# Small-molecule composition of loquat (Eriobotrya japonica) honey, negative-ion mode

Mature loquat honey was obtained from local beekeepers whose hives stood close to flowering loquat trees in Anhui Province, China. Honey bees make honey by collecting nectar, adding enzymes such as invertase and glucose oxidase, and evaporating it in the comb. Metabolites were measured by widely targeted UPLC-MS/MS in MRM mode, with this page covering compounds ionised in negative mode.

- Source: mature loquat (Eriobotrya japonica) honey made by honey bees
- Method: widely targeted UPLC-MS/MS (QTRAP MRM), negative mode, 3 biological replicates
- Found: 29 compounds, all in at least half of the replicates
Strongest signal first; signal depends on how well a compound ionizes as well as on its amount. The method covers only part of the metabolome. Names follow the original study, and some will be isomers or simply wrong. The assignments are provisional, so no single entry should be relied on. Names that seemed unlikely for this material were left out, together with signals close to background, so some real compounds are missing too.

- Glucose (tentative)
- Fructose (tentative)
- Succinic acid (tentative)
- Maltose (tentative)
- Citric acid
- Malic acid (tentative)
- 4-Hydroxybenzoic acid
- Glucuronic acid (tentative)
- Isocitric acid
- Sorbitol
- Arabinose (tentative)
- Quinic acid
- 4-Hydroxybenzaldehyde
- Phenyllactic acid
- Protocatechuic acid (tentative)
- Uridine
- Fumaric acid
- Xanthine
- Caffeic acid
- Hyperoside
- Tryptophan
- Abscisic acid
- 10-Hydroxydecanoic acid
- Vanillic acid
- FA 16:1 (tentative)
- 10-Hydroxy-2-decenoic acid
- Catechin
- Cinnamic acid
- Dihydrophaseic acid

Glucose and fructose dominate the signal, as expected for honey. Both 10-hydroxy-2-decenoic acid and 10-hydroxydecanoic acid are detected; these are characteristic fatty acids of bee glandular secretions rather than plant products. Honey from hives near the trees may also carry nectar from other flowering plants. The three honey samples came from only two beekeepers, so they are not fully independent replicates.